## TG 58:8

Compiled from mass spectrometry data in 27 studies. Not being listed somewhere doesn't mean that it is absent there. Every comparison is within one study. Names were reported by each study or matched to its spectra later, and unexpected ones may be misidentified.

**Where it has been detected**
- blood plasma (Homo sapiens)  6 studies
- blood serum (Homo sapiens)  2 studies
- young adult (Caenorhabditis elegans)  1 study
- seed (Chenopodium album)  1 study
- seed (Chenopodium formosanum)  1 study
- seed (Chenopodium quinoa)  1 study
- blood plasma (Gadus morhua)  1 study
- blood (Homo sapiens)  1 study
- Huh7 cells (Homo sapiens)  1 study
- breast milk (Homo sapiens)  1 study
- SH-SY5Y cells (Homo sapiens)  1 study
- esophageal squamous cell carcinoma cells (Homo sapiens)  1 study
- OVCAR-8 cells (Homo sapiens)  1 study
- monocyte-derived macrophages (Homo sapiens with Mycobacterium tuberculosis)  1 study
- gastrocnemius muscle (Mus musculus)  1 study
- C2C12 cells (Mus musculus)  1 study
- heart (Mus musculus)  1 study
- blood plasma (Mus musculus)  1 study
- brown adipose tissue (Mus musculus)  1 study
- liver (Mus musculus)  1 study
- ovary (Mytilus edulis)  1 study
- testis (Mytilus edulis)  1 study
- fruit pericarp (Solanum lycopersicum)  1 study
- ocean water column (microbial community)  1 study

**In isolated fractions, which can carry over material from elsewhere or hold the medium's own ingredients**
- liver, microsomes (Gadus morhua)  1 study
- blood plasma, very-low-density lipoproteins (Homo sapiens)  1 study

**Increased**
- blood plasma of male C57BL/6J background mice | ob/ob vs wild type, both on high-fat diet | 1.9x (n=9)
- mouse C2C12 cells | brown adipocyte-like differentiation (96 h) vs undifferentiated, wild type | 1.9x (n=3)
- megakaryocytes from bone marrow of C57BL/6J mice | day 7 thrombopoietin culture vs freshly isolated day 0 | 11x (n=3)

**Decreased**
- blood plasma of male C57BL/6J background mice | high-fat diet vs chow, wild type | 2x (n=9)
- SV40 large T-immortalized mouse embryonic fibroblasts | A769662 (8 h) vs DMSO | 3.2x (n=3)
- SV40 large T-immortalized mouse embryonic fibroblasts | A769662 plus erastin vs erastin alone (8 h) | 2.6x (n=3)

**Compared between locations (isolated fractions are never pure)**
- Mytilus edulis | ovary vs testis | 1.6x higher (n=43)